== Cer 38:0;O2 ==

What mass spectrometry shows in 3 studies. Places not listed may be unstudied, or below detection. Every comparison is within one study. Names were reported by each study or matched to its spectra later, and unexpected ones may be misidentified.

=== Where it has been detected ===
breast milk (Homo sapiens) | 1 study
esophageal squamous cell carcinoma cells (Homo sapiens) | 1 study
gastrocnemius muscle (Mus musculus) | 1 study